TG 18:2_28:1

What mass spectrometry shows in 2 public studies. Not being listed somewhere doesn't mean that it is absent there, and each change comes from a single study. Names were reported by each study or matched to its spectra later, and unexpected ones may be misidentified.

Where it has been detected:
* breast cancer cell lines (Homo sapiens) — 1 study
* EO771 cells (Mus musculus) — 1 study

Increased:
* palmitoleic acid (5 µM, 2 days) vs DMSO [mouse EO771 breast cancer cells]: 5.5-fold (n=3)